## Metabolites in temporomandibular joint synovial fluid from young patients with mild osteoarthritis (positive ion mode)

Synovial fluid was collected by repeated saline lavage of the upper temporomandibular joint space during arthroscopic discopexy. The patients were adolescents and young adults with osteoarthritis that followed anterior disc displacement and that MRI graded as mild. Metabolites were quantified by widely targeted LC-MS/MS in multiple reaction monitoring mode, with positive electrospray ionization.

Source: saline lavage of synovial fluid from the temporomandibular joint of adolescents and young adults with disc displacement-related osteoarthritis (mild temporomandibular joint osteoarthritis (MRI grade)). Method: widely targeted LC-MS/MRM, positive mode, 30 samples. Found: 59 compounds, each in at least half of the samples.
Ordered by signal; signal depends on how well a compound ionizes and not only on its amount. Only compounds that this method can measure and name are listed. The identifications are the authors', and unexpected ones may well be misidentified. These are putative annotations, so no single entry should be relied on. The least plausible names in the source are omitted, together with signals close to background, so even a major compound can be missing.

| Rank | Molecule |
| --- | --- |
| 1 | Leucine |
| 2 | Phenylalanine |
| 3 | Urea |
| 4 | Proline |
| 5 | Acetylglycine |
| 6 | Valine |
| 7 | Tyrosine |
| 8 | Glutamine |
| 9 | LPC 18:1 |
| 10 | Cysteine |
| 11 | Adenosine |
| 12 | Choline |
| 13 | Sarcosine |
| 14 | Creatine |
| 15 | Alanine |
| 16 | Arginine |
| 17 | N-Acetylphenylalanine |
| 18 | LPC 20:4 |
| 19 | PC O-16:0_20:4 |
| 20 | Betaine |
| 21 | Cholesterol |
| 22 | 5-Acetylamino-6-amino-3-methyluracil |
| 23 | N1-Acetylspermidine |
| 24 | Histidine |
| 25 | N-Acetyltyrosine |
| 26 | CAR 4:0 |
| 27 | Asparagine |
| 28 | Ala-Pro |
| 29 | Creatinine |
| 30 | LPC 14:0 |
| 31 | Tryptophan |
| 32 | CAR 10:0 |
| 33 | 1-Methylhistamine |
| 34 | Spermidine |
| 35 | N1-Methyl-2-pyridone-5-carboxamide |
| 36 | Ornithine |
| 37 | Nicotinamide |
| 38 | Theobromine |
| 39 | Pseudouridine |
| 40 | LPC 16:1 |
| 41 | Hypoxanthine |
| 42 | Glu-Glu |
| 43 | Paraxanthine |
| 44 | Ala-Phe |
| 45 | 1-Methylguanosine |
| 46 | CAR 5:0 |
| 47 | Serine |
| 48 | Cystine |
| 49 | Palmitoylethanolamide |
| 50 | 1-Methyladenosine |
| 51 | Cytidine |
| 52 | N2,N2-Dimethylguanosine |
| 53 | CAR 5:0;OH |
| 54 | Phe-Ala |
| 55 | Kynurenine |
| 56 | Cortisol |
| 57 | CAR 14:2 |
| 58 | Glu-Phe |
| 59 | Leu-Phe |

Free amino acids dominate the top, including leucine, phenylalanine, proline, valine and tyrosine, together with urea, choline and creatine, much as in a filtrate of plasma. Dietary methylxanthines such as theobromine and paraxanthine are also present, which fits solutes reaching the joint space from the circulation. Signal depends on each compound's ionization efficiency, so ranks are only a rough guide to amount.